Polar metabolites in Lotus japonicus shoots after stepwise acclimation to 100 mM NaCl versus no salt

Lotus japonicus plants were grown in soil for 28 days. One group received 50 mM NaCl from day 8, raised to 100 mM from day 12, and controls received no salt. Whole shoots were sampled in the middle of the light period, and their polar extracts were analysed by GC-MS. Proline is a well-known compatible solute that many plants accumulate under osmotic stress.

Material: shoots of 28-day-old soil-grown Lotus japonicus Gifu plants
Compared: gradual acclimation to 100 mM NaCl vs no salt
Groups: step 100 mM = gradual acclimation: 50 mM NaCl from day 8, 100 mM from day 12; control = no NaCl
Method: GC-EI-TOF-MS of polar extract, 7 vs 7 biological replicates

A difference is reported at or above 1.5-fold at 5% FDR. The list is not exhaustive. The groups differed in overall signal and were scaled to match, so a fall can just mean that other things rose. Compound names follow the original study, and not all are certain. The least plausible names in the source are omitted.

Of 56 compounds compared, 7 were higher and 11 lower in “step 100 mM” than in “control”.

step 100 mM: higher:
metabolite	factor
Proline	7.4×
Serine	5.7×
4-O-Methyl-myo-inositol	3.4×
Pipecolic acid	3.3×
Threonine	1.8×
Glycine	1.6×
Dehydroascorbic acid	1.6×

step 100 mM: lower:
molecule	factor
Malonic acid	5.5×
4-Hydroxycinnamic acid	4.9×
Phosphate	3.2×
Malic acid	3.1×
Fumaric acid	2.3×
Succinic acid	2.3×
Shikimic acid	2×
Citric acid	1.9×
Spermidine	1.6×
Threonic acid	1.6×
Glutamine	1.6×

Proline shows the largest rise, followed by serine, 4-O-methyl-myo-inositol and pipecolic acid. Malonic acid, 4-hydroxycinnamic acid, phosphate and the TCA-cycle acids malate, fumarate, succinate and citrate all decrease.